# Small molecules in healthy mouse colon tissue (C57BL/6, male) (rows 1–180 of 361)

Colon tissue was taken from healthy adult male C57BL/6 mice that had received only distilled water by gavage. These mice were the untreated controls in a study of chemically induced colitis. Polar metabolites and lipids were extracted in aqueous methanol and surveyed by untargeted reverse-phase LC-MS/MS in positive and negative ion modes.

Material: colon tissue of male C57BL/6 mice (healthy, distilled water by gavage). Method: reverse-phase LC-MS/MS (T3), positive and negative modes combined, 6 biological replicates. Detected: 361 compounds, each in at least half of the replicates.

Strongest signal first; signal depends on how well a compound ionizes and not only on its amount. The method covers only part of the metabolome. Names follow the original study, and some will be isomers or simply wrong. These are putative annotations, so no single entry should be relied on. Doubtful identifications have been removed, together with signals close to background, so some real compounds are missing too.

{"Rank": 1, "Metabolite": "Glucose 6-phosphate"}
{"Rank": 2, "Metabolite": "LPE 16:0"}
{"Rank": 3, "Metabolite": "FA 18:2"}
{"Rank": 4, "Metabolite": "PE P-16:0/22:6"}
{"Rank": 5, "Metabolite": "Xanthine"}
{"Rank": 6, "Metabolite": "LPE 18:1"}
{"Rank": 7, "Metabolite": "Creatine"}
{"Rank": 8, "Metabolite": "LPE 18:0"}
{"Rank": 9, "Metabolite": "Phenylalanine"}
{"Rank": 10, "Metabolite": "beta-Muricholic acid"}
{"Rank": 11, "Metabolite": "FA 20:4"}
{"Rank": 12, "Metabolite": "Cholic acid"}
{"Rank": 13, "Metabolite": "PG 16:0_18:1"}
{"Rank": 14, "Metabolite": "EPA"}
{"Rank": 15, "Metabolite": "LPC 18:2"}
{"Rank": 16, "Metabolite": "Nicotinamide"}
{"Rank": 17, "Metabolite": "Glutathione disulfide"}
{"Rank": 18, "Metabolite": "Stearic acid"}
{"Rank": 19, "Metabolite": "Ribose 5-phosphate"}
{"Rank": 20, "Metabolite": "FAD"}
{"Rank": 21, "Metabolite": "LPE 20:4"}
{"Rank": 22, "Metabolite": "Tryptophan"}
{"Rank": 23, "Metabolite": "Leucine"}
{"Rank": 24, "Metabolite": "Lactic acid"}
{"Rank": 25, "Metabolite": "Glutathione"}
{"Rank": 26, "Metabolite": "PC 18:1_18:1"}
{"Rank": 27, "Metabolite": "Citric acid"}
{"Rank": 28, "Metabolite": "CAR 18:1"}
{"Rank": 29, "Metabolite": "Palmitic acid"}
{"Rank": 30, "Metabolite": "ADP"}
{"Rank": 31, "Metabolite": "Betaine"}
{"Rank": 32, "Metabolite": "Tyrosine"}
{"Rank": 33, "Metabolite": "Sphinganine"}
{"Rank": 34, "Metabolite": "Sedoheptulose 7-phosphate"}
{"Rank": 35, "Metabolite": "LPC O-16:0"}
{"Rank": 36, "Metabolite": "Adrenic acid"}
{"Rank": 37, "Metabolite": "Choline"}
{"Rank": 38, "Metabolite": "Phosphocholine"}
{"Rank": 39, "Metabolite": "Glutamic acid"}
{"Rank": 40, "Metabolite": "PE 18:0_20:4"}
{"Rank": 41, "Metabolite": "LPC 20:3"}
{"Rank": 42, "Metabolite": "LPE 18:2"}
{"Rank": 43, "Metabolite": "Carnitine"}
{"Rank": 44, "Metabolite": "UDP"}
{"Rank": 45, "Metabolite": "FA 22:6"}
{"Rank": 46, "Metabolite": "PG 18:0_18:1"}
{"Rank": 47, "Metabolite": "Methionine"}
{"Rank": 48, "Metabolite": "LPI 20:4"}
{"Rank": 49, "Metabolite": "LPC 20:4"}
{"Rank": 50, "Metabolite": "Pyroglutamic acid"}
{"Rank": 51, "Metabolite": "FA 16:1"}
{"Rank": 52, "Metabolite": "Dopamine"}
{"Rank": 53, "Metabolite": "Aspartic acid"}
{"Rank": 54, "Metabolite": "CAR 4:0"}
{"Rank": 55, "Metabolite": "Glu-Leu"}
{"Rank": 56, "Metabolite": "Asp-Asp"}
{"Rank": 57, "Metabolite": "Cholesterol sulfate"}
{"Rank": 58, "Metabolite": "Proline"}
{"Rank": 59, "Metabolite": "Glu-Tyr"}
{"Rank": 60, "Metabolite": "LPE 16:1"}
{"Rank": 61, "Metabolite": "Met-Thr"}
{"Rank": 62, "Metabolite": "Arginine"}
{"Rank": 63, "Metabolite": "12,13-DiHOME"}
{"Rank": 64, "Metabolite": "Pantothenic acid"}
{"Rank": 65, "Metabolite": "LPC 22:6"}
{"Rank": 66, "Metabolite": "Erythritol"}
{"Rank": 67, "Metabolite": "Phosphate"}
{"Rank": 68, "Metabolite": "Glycerophosphocholine"}
{"Rank": 69, "Metabolite": "Riboflavin"}
{"Rank": 70, "Metabolite": "PC 18:0_20:4"}
{"Rank": 71, "Metabolite": "CAR 2:0"}
{"Rank": 72, "Metabolite": "Malic acid"}
{"Rank": 73, "Metabolite": "PA 18:0_18:1"}
{"Rank": 74, "Metabolite": "LPE 20:3"}
{"Rank": 75, "Metabolite": "Argininosuccinic acid"}
{"Rank": 76, "Metabolite": "GMP"}
{"Rank": 77, "Metabolite": "Hypoxanthine"}
{"Rank": 78, "Metabolite": "Deoxycholic acid"}
{"Rank": 79, "Metabolite": "LPI 18:1"}
{"Rank": 80, "Metabolite": "LPC 18:3"}
{"Rank": 81, "Metabolite": "Uric acid"}
{"Rank": 82, "Metabolite": "Heme"}
{"Rank": 83, "Metabolite": "Xanthosine"}
{"Rank": 84, "Metabolite": "PC 16:0_18:1"}
{"Rank": 85, "Metabolite": "Glu-Glu"}
{"Rank": 86, "Metabolite": "Taurine"}
{"Rank": 87, "Metabolite": "Adenosine"}
{"Rank": 88, "Metabolite": "LPC 22:5"}
{"Rank": 89, "Metabolite": "Valine"}
{"Rank": 90, "Metabolite": "Glucosamine 6-phosphate"}
{"Rank": 91, "Metabolite": "PE 16:0_18:2"}
{"Rank": 92, "Metabolite": "Glyceraldehyde 3-phosphate"}
{"Rank": 93, "Metabolite": "PI 16:0_18:1"}
{"Rank": 94, "Metabolite": "Inositol"}
{"Rank": 95, "Metabolite": "Uracil"}
{"Rank": 96, "Metabolite": "Glu-Val"}
{"Rank": 97, "Metabolite": "Pyridoxamine 5'-phosphate"}
{"Rank": 98, "Metabolite": "SM 18:1;O2/16:0"}
{"Rank": 99, "Metabolite": "Lysine"}
{"Rank": 100, "Metabolite": "LPC 15:0"}
{"Rank": 101, "Metabolite": "PS 18:0_20:4"}
{"Rank": 102, "Metabolite": "Threonine"}
{"Rank": 103, "Metabolite": "Hyodeoxycholic acid"}
{"Rank": 104, "Metabolite": "Pipecolic acid"}
{"Rank": 105, "Metabolite": "Biliverdin"}
{"Rank": 106, "Metabolite": "PE 18:0_18:1"}
{"Rank": 107, "Metabolite": "SDMA"}
{"Rank": 108, "Metabolite": "N-Acetylneuraminic acid"}
{"Rank": 109, "Metabolite": "CAR 3:0"}
{"Rank": 110, "Metabolite": "Histidine"}
{"Rank": 111, "Metabolite": "LPC 20:5"}
{"Rank": 112, "Metabolite": "N-Acetylhexosamine"}
{"Rank": 113, "Metabolite": "LPC O-18:1"}
{"Rank": 114, "Metabolite": "N-Acetylmethionine"}
{"Rank": 115, "Metabolite": "CAR 5:0"}
{"Rank": 116, "Metabolite": "AMP"}
{"Rank": 117, "Metabolite": "Myristic acid"}
{"Rank": 118, "Metabolite": "LPI 18:2"}
{"Rank": 119, "Metabolite": "Leu-Phe"}
{"Rank": 120, "Metabolite": "SM 18:1;O2/18:1"}
{"Rank": 121, "Metabolite": "Isopentenyl pyrophosphate"}
{"Rank": 122, "Metabolite": "Fumaric acid"}
{"Rank": 123, "Metabolite": "Guanosine"}
{"Rank": 124, "Metabolite": "Lys-His"}
{"Rank": 125, "Metabolite": "Phosphoethanolamine"}
{"Rank": 126, "Metabolite": "CAR 4:0;OH"}
{"Rank": 127, "Metabolite": "Asp-Ala"}
{"Rank": 128, "Metabolite": "Acetic acid"}
{"Rank": 129, "Metabolite": "Kynurenic acid"}
{"Rank": 130, "Metabolite": "CAR 18:0"}
{"Rank": 131, "Metabolite": "2-Hydroxyglutaric acid"}
{"Rank": 132, "Metabolite": "N-Acetylalanine"}
{"Rank": 133, "Metabolite": "N-Acetylleucine"}
{"Rank": 134, "Metabolite": "Creatinine"}
{"Rank": 135, "Metabolite": "Deoxyuridine"}
{"Rank": 136, "Metabolite": "3-Hydroxydodecanoic acid"}
{"Rank": 137, "Metabolite": "Inosine"}
{"Rank": 138, "Metabolite": "Pseudouridine"}
{"Rank": 139, "Metabolite": "LPC 16:0"}
{"Rank": 140, "Metabolite": "PC 18:0_22:6"}
{"Rank": 141, "Metabolite": "Urobilin"}
{"Rank": 142, "Metabolite": "PE 18:1_18:1"}
{"Rank": 143, "Metabolite": "11,14-Eicosadienoic acid"}
{"Rank": 144, "Metabolite": "Tauroursodeoxycholic acid"}
{"Rank": 145, "Metabolite": "5'-Methylthioadenosine"}
{"Rank": 146, "Metabolite": "Trigonelline"}
{"Rank": 147, "Metabolite": "Isocitric acid"}
{"Rank": 148, "Metabolite": "Pyrophosphate"}
{"Rank": 149, "Metabolite": "Glycerophosphoric acid"}
{"Rank": 150, "Metabolite": "LPA 16:0"}
{"Rank": 151, "Metabolite": "Fructose"}
{"Rank": 152, "Metabolite": "Equol"}
{"Rank": 153, "Metabolite": "Lys-Gly"}
{"Rank": 154, "Metabolite": "PE P-18:0/20:4"}
{"Rank": 155, "Metabolite": "LPC 22:4"}
{"Rank": 156, "Metabolite": "Lys-Asp"}
{"Rank": 157, "Metabolite": "3,7-Dihydroxy-12-oxocholanoic acid"}
{"Rank": 158, "Metabolite": "Phosphoenolpyruvic acid"}
{"Rank": 159, "Metabolite": "Threonic acid"}
{"Rank": 160, "Metabolite": "Glycerophosphoglycerol"}
{"Rank": 161, "Metabolite": "Thymine"}
{"Rank": 162, "Metabolite": "Hydrocinnamic acid"}
{"Rank": 163, "Metabolite": "S-Adenosylmethionine"}
{"Rank": 164, "Metabolite": "Ala-Tyr"}
{"Rank": 165, "Metabolite": "Indoxyl sulfate"}
{"Rank": 166, "Metabolite": "dAMP"}
{"Rank": 167, "Metabolite": "Maltose"}
{"Rank": 168, "Metabolite": "2'-Deoxyinosine"}
{"Rank": 169, "Metabolite": "LPE 22:5"}
{"Rank": 170, "Metabolite": "Glutaric acid"}
{"Rank": 171, "Metabolite": "Acetylglycine"}
{"Rank": 172, "Metabolite": "Cytosine"}
{"Rank": 173, "Metabolite": "Thiamine"}
{"Rank": 174, "Metabolite": "Glyceric acid"}
{"Rank": 175, "Metabolite": "Tyr-Ala"}
{"Rank": 176, "Metabolite": "3-Hydroxybutyric acid"}
{"Rank": 177, "Metabolite": "N-Acetylglutamic acid"}
{"Rank": 178, "Metabolite": "S-Adenosylhomocysteine"}
{"Rank": 179, "Metabolite": "PC 16:0_18:0"}
{"Rank": 180, "Metabolite": "Trimethylamine"}

Sugar phosphates such as glucose 6-phosphate and ribose 5-phosphate appear near the top, alongside lysophosphatidylethanolamines, free fatty acids, xanthine and creatine, which fits metabolically active intestinal tissue. Bile acids rank high as well, including the rodent-specific beta-muricholic acid and cholic acid, since the colon receives bile acids from the gut lumen and enterohepatic circulation. Signal strength depends on how well each compound ionizes, so rank order across chemical classes is only a rough guide to amount.